## TG 14:0_30:1

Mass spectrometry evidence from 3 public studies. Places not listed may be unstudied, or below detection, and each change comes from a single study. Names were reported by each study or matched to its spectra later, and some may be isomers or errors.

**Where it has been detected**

  786-O xenograft tumor (Homo sapiens with Mus musculus): 1 study
  breast cancer cell lines (Homo sapiens): 1 study
  EO771 cells (Mus musculus): 1 study

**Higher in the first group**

  mouse EO771 breast cancer cells; palmitoleic acid (5 µM, 2 days) vs DMSO: 4.5× (n=3)